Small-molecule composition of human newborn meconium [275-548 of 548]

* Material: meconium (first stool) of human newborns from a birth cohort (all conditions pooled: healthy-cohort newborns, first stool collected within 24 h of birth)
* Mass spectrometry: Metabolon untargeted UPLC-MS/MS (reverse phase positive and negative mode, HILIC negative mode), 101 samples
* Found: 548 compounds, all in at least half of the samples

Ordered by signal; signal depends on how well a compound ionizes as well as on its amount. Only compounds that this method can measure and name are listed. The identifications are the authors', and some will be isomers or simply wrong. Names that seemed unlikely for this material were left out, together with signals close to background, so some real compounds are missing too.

* 5-Hydroxylysine
* N1-Methyl-4-pyridone-3-carboxamide
* Methylmalonic acid  seen in 85 of 101
* Sedoheptulose  seen in 99 of 101
* Glycerophosphoserine (tentative)
* N6-Carboxymethyllysine
* LPG 18:0  seen in 96 of 101
* 3'-Sialyllactose  seen in 88 of 101
* Caffeine  seen in 83 of 101
* Arachidoyl ethanolamide (tentative)
* CAR 3:0;DC
* Cystine
* CAR 12:1  seen in 98 of 101
* Hypaphorine  seen in 98 of 101
* SM 18:0;O2/22:0 (tentative)  seen in 96 of 101
* LPE 18:0
* Glycerophosphoethanolamine
* SM 42:3;O2 (tentative)
* Isoursodeoxycholic acid sulfate
* trans-4-Hydroxyproline
* Cysteine
* PC 18:0_18:2 (tentative)
* N-Acetylglucosaminitol
* 4-Hydroxyhippuric acid  seen in 98 of 101
* 3-Amino-2-piperidone
* Guanidinosuccinic acid  seen in 98 of 101
* 2-Hydroxymyristic acid  seen in 100 of 101
* Orotic acid  seen in 100 of 101
* Xanthine
* LPC 16:1 (tentative)  seen in 94 of 101
* 2-Piperidone  seen in 99 of 101
* 3-Hydroxyisovalerylcarnitine  seen in 96 of 101
* S-Sulfocysteine
* LacCer 18:1;O2/16:0
* PC P-16:0/16:0 (tentative)  seen in 92 of 101
* LPE P-16:0 (tentative)  seen in 100 of 101
* PC 16:0_20:4  seen in 99 of 101
* Pseudouridine
* LPI 18:1  seen in 95 of 101
* Taurine
* SM 38:0;O2 (tentative)  seen in 93 of 101
* 3-Fucosyllactose  seen in 96 of 101
* Bilirubin  seen in 92 of 101
* SM 36:0;O2 (tentative)
* N-Acetyl-beta-glucosaminylamine  seen in 96 of 101
* Stachydrine  seen in 100 of 101
* N1,N12-Diacetylspermine  seen in 95 of 101
* Ketoleucine
* Sulfocholic acid  seen in 98 of 101
* Ribitol
* CAR 20:3 (tentative)  seen in 98 of 101
* CAR 8:0
* Theobromine  seen in 82 of 101
* MG 17:0  seen in 65 of 101
* 5alpha-Androstane-3alpha,17alpha-diol disulfate  seen in 98 of 101
* Saccharopine  seen in 100 of 101
* CAR 18:0  seen in 98 of 101
* HexCer 18:1;O2/18:0
* 1-Ribosylimidazoleacetic acid (tentative)
* SM 18:1;O2/22:1 or SM 18:2;O2/22:0 or SM 16:1;O2/24:1 (tentative)  seen in 100 of 101
* 1,5-Anhydroglucitol  seen in 100 of 101
* Cholic acid  seen in 100 of 101
* Nicotinamide
* Uridine
* Deoxycarnitine
* NAE 24:1 (tentative)  seen in 96 of 101
* LPS 16:0 (tentative)  seen in 98 of 101
* Tiglylcarnitine  seen in 98 of 101
* N-Acetylalanine
* Biliverdin  seen in 99 of 101
* N-Acetylcarnosine  seen in 93 of 101
* Galactosylglycerol  seen in 86 of 101
* Fructose  seen in 93 of 101
* Guanine  seen in 100 of 101
* Ursodeoxycholic acid sulfate  seen in 76 of 101
* 7-Ketocholesterol  seen in 92 of 101
* 3-Hydroxybutyric acid  seen in 85 of 101
* SPB 16:0;O2 (tentative)  seen in 96 of 101
* SM 39:1;O2 (tentative)  seen in 89 of 101
* N-Acetylarginine  seen in 98 of 101
* Succinylglutamine  seen in 98 of 101
* PC 18:0_20:4  seen in 96 of 101
* Argininosuccinic acid  seen in 90 of 101
* Adenosine  seen in 100 of 101
* CAR 14:0  seen in 61 of 101
* Benzoic acid
* Lithocholic acid sulfate  seen in 92 of 101
* CAR 10:1  seen in 80 of 101
* Vanilloylglycine  seen in 91 of 101
* Gly-Ile  seen in 99 of 101
* Dimethylglycine  seen in 84 of 101
* CAR 10:0  seen in 79 of 101
* Androsterone sulfate  seen in 92 of 101
* PC 16:0_20:3 (tentative)  seen in 98 of 101
* Trimethylamine N-oxide  seen in 91 of 101
* Enterolactone sulfate  seen in 82 of 101
* N-Acetylmethionine
* LPA 18:0  seen in 99 of 101
* SM 18:2;O2/16:0 or SM 18:1;O2/16:1 (tentative)  seen in 98 of 101
* 1,3-Dimethyluric acid  seen in 90 of 101
* SM 18:1;O2/14:0 or SM 16:1;O2/16:0 (tentative)
* Erythritol
* Lactodifucotetraose  seen in 67 of 101
* MG 18:2  seen in 83 of 101
* Desmosterol  seen in 97 of 101
* 2-Hydroxy-3-methylbutyric acid
* CAR 16:0;OH  seen in 99 of 101
* Carotene diol
* 5'-Methylthioadenosine  seen in 93 of 101
* CAR 4:0;OH  seen in 98 of 101
* Heptanoic acid  seen in 100 of 101
* Gly-Val  seen in 100 of 101
* SM 18:1;O2/16:0;O (tentative)  seen in 100 of 101
* 1-Methyladenosine  seen in 99 of 101
* 13-HODE or 9-HODE  seen in 84 of 101
* SM 33:1;O2 (tentative)
* Cytosine
* Ursocholic acid  seen in 98 of 101
* CAR 17:0 (tentative)  seen in 85 of 101
* Uracil  seen in 88 of 101
* gamma-CEHC sulfate  seen in 92 of 101
* Urobilin  seen in 75 of 101
* 11-Ketoetiocholanolone sulfate  seen in 80 of 101
* 5-Methylthioribose (tentative)  seen in 99 of 101
* Methylsuccinic acid  seen in 87 of 101
* DG 34:3 (tentative)  seen in 88 of 101
* 3-Hydroxyisovaleric acid  seen in 100 of 101
* LPE P-18:0 (tentative)  seen in 90 of 101
* N-Stearoylserine (tentative)  seen in 97 of 101
* LPC 18:2  seen in 96 of 101
* Thymidine  seen in 99 of 101
* LPE 16:0
* 5-Acetylamino-6-amino-3-methyluracil  seen in 81 of 101
* Hippuric acid  seen in 93 of 101
* Dihydrouridine  seen in 99 of 101
* CAR 6:0  seen in 92 of 101
* SM 35:1;O2  seen in 97 of 101
* Guanosine  seen in 98 of 101
* Caproic acid
* Indoleacetyl glutamine  seen in 94 of 101
* Acetylcholine  seen in 75 of 101
* SM 41:2;O2 (tentative)  seen in 86 of 101
* Guanidoacetic acid
* Deoxyguanosine  seen in 97 of 101
* Fucitol  seen in 93 of 101
* CAR 22:6 (tentative)  seen in 88 of 101
* CAR 18:1  seen in 81 of 101
* Deoxyinosine  seen in 98 of 101
* Carboxyethyl-GABA  seen in 93 of 101
* 2-Oxoarginine (tentative)
* Hydantoin-5-propionic acid  seen in 92 of 101
* N-Acetylaspartylglutamic acid
* Pro-Gly  seen in 77 of 101
* MG 14:0  seen in 61 of 101
* Glycerol  seen in 100 of 101
* Glycerophosphoglycerol  seen in 99 of 101
* Salicylic acid  seen in 98 of 101
* Linoleoyl ethanolamide  seen in 92 of 101
* Pipecolic acid  seen in 84 of 101
* N-Acetylputrescine  seen in 96 of 101
* 4-Hydroxyphenylpyruvic acid  seen in 99 of 101
* LacCer 18:1;O2/24:1 (tentative)  seen in 81 of 101
* 2-Oxoglutaramic acid (tentative)  seen in 60 of 101
* LPE 18:1  seen in 95 of 101
* 5alpha-Androstane-3alpha,17beta-diol disulfate  seen in 90 of 101
* Heme  seen in 81 of 101
* Riboflavin  seen in 94 of 101
* 3-Methyl-2-oxovaleric acid  seen in 97 of 101
* MG 20:4  seen in 82 of 101
* cis-Urocanic acid
* LPS 18:1  seen in 87 of 101
* CAR 20:0 (tentative)  seen in 94 of 101
* O-Sulfotyrosine  seen in 100 of 101
* N-Succinylleucine  seen in 97 of 101
* N-Succinylisoleucine  seen in 93 of 101
* N1-Methyl-2-pyridone-5-carboxamide
* Theophylline  seen in 73 of 101
* 6'-Sialyllactose  seen in 80 of 101
* CAR 24:0 (tentative)
* 2-Hydroxyglutaric acid  seen in 86 of 101
* Ribulose or Xylulose  seen in 91 of 101
* Glycerophosphoinositol (tentative)  seen in 97 of 101
* 3-Hydroxyhippuric acid  seen in 89 of 101
* Xanthurenic acid  seen in 93 of 101
* Deoxyuridine  seen in 97 of 101
* 4-Hydroxyphenyllactic acid
* N-Acetylmethionine sulfoxide  seen in 92 of 101
* SM 18:1;O2/18:1 or SM 18:2;O2/18:0  seen in 95 of 101
* PC 16:0_22:6  seen in 85 of 101
* Adenine  seen in 100 of 101
* Ergothioneine  seen in 82 of 101
* 5alpha-Androstane-3beta,17beta-diol disulfate  seen in 93 of 101
* p-Cresol sulfate  seen in 80 of 101
* FA 24:6  seen in 72 of 101
* 3-Hydroxyhippuric acid sulfate  seen in 82 of 101
* N-Methylglutamic acid  seen in 69 of 101
* N2-Acetyl-N6-methyllysine  seen in 67 of 101
* Dopamine 3-O-sulfate  seen in 90 of 101
* Butyric acid or Isobutyric acid  seen in 96 of 101
* Phenylacetylaspartic acid  seen in 87 of 101
* CAR 22:0 (tentative)  seen in 99 of 101
* LPE 18:0 (tentative)  seen in 73 of 101
* N-Palmitoylglycine  seen in 90 of 101
* 1-Methyl-4-imidazoleacetic acid  seen in 69 of 101
* beta-Cryptoxanthin  seen in 64 of 101
* CAR 10:0;OH  seen in 76 of 101
* LPC 20:4 (tentative)  seen in 86 of 101
* 3,7-Dimethyluric acid  seen in 78 of 101
* 2,3-Dihydroxy-5-methylthio-4-pentenoic acid (tentative)  seen in 55 of 101
* Valeric acid  seen in 88 of 101
* Vanillylmandelic acid  seen in 55 of 101
* Val-Leu  seen in 71 of 101
* Imidazolelactic acid  seen in 84 of 101
* Cysteinesulfinic acid
* Phenylpyruvic acid  seen in 88 of 101
* N5-Acetylornithine  seen in 99 of 101
* 2,3-Dihydroxyisovaleric acid  seen in 60 of 101
* Phenylacetyltaurine  seen in 84 of 101
* MG 22:6  seen in 80 of 101
* CAR 6:0;OH  seen in 68 of 101
* Biopterin  seen in 100 of 101
* Xanthosine  seen in 95 of 101
* Phosphocholine  seen in 63 of 101
* gamma-Glu-His  seen in 88 of 101
* Carbamoylaspartic acid  seen in 67 of 101
* 3-Hydroxysebacic acid  seen in 58 of 101
* Thioproline  seen in 93 of 101
* Acisoga  seen in 93 of 101
* 2-Hydroxydecanedioic acid  seen in 90 of 101
* Val-Gly
* PC 16:0_18:3 (tentative)  seen in 59 of 101
* Piperine  seen in 62 of 101
* Val-Gln  seen in 76 of 101
* Chenodeoxycholic acid  seen in 79 of 101
* Suberic acid  seen in 60 of 101
* Sebacic acid  seen in 66 of 101
* Digalacturonic acid  seen in 79 of 101
* CAR 18:1;OH  seen in 64 of 101
* Dihydroorotic acid  seen in 68 of 101
* DG 18:2_20:4 (tentative)  seen in 53 of 101
* Lacto-N-fucopentaose I  seen in 77 of 101
* gamma-Glu-Thr  seen in 55 of 101
* Indoxyl sulfate  seen in 80 of 101
* delta-Tocopherol  seen in 56 of 101
* LPE 20:4 (tentative)  seen in 60 of 101
* Gly-Leu  seen in 81 of 101
* Salicyluric acid  seen in 73 of 101
* PC P-16:0/18:1 (tentative)  seen in 58 of 101
* 3-Hydroxysuberic acid  seen in 59 of 101
* Imidazolepropionic acid  seen in 53 of 101
* Homoarginine  seen in 52 of 101
* 5alpha-Androstane-3beta,17alpha-diol disulfate  seen in 58 of 101
* Imidazoleacetic acid  seen in 53 of 101
* N-Acetylasparagine  seen in 69 of 101
* 3-Methylxanthine  seen in 61 of 101
* Cytidine  seen in 76 of 101
* CAR 24:1 (tentative)  seen in 64 of 101
* Spermidine  seen in 68 of 101
* Homocitrulline  seen in 63 of 101
* Kynurenine  seen in 74 of 101
* 2'-O-Methyluridine  seen in 90 of 101
* Phenol sulfate  seen in 53 of 101
* 3-Methyluric acid (tentative)  seen in 56 of 101
* gamma-Glu-Leu  seen in 69 of 101
* 4-Methylcatechol sulfate  seen in 62 of 101
* Carboxymethylarginine  seen in 53 of 101
* gamma-CEHC glucuronide (tentative)  seen in 54 of 101
* Vanillactic acid  seen in 64 of 101
* Ferulic acid 4-sulfate  seen in 55 of 101
* Hyocholic acid or Gamma-muricholic acid  seen in 52 of 101
* 5-Hydroxyindoleacetic acid  seen in 57 of 101
* Vanillin 4-sulfate  seen in 61 of 101
* N-Acetylcadaverine  seen in 51 of 101
* N-Acetylphenylalanine  seen in 53 of 101